## Untargeted small-molecule profile of whole saliva from healthy adults

Whole saliva was collected by passive drooling from healthy adult volunteers. They served as the control group in a study comparing the oral microbiome and metabolome of people undergoing detoxification from smoked methamphetamine. Metabolites were extracted with methanol and acetonitrile and surveyed by untargeted reversed-phase liquid chromatography with high-resolution tandem mass spectrometry in positive and negative modes.

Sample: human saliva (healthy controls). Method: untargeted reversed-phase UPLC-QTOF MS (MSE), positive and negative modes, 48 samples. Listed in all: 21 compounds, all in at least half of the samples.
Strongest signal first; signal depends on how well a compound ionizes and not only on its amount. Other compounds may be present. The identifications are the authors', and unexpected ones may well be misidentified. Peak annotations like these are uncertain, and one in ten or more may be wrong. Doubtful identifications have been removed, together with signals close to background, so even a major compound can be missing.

compound	detected_in
Phe-Ile	48/48
LPE 16:0	48/48
LPC 16:0	48/48
9-HODE	48/48
Xanthine	48/48
Tryptophan	48/48
Leu-Ile	47/48
LPC O-16:0	47/48
LPE 15:0	47/48
Tyrosine	48/48
Ile-Trp	47/48
Thr-Ile	43/48
Glu-Ile	40/48
N-Acetylleucine	47/48
Glu-Val	45/48
Inosine	46/48
Asn-Ile	43/48
Thr-Lys	43/48
Glu-Ala	47/48
LPC O-18:0	40/48
Gln-Phe	36/48

Short dipeptides make up much of the list, consistent with breakdown of salivary and dietary proteins by host and bacterial proteases. Lysophospholipids such as LPC 16:0 and LPE 16:0 also rank high, alongside aromatic amino acids and the purines xanthine and inosine. Dipeptide names are assigned from mass and fragments, so sequence order and leucine/isoleucine identity cannot be taken as certain.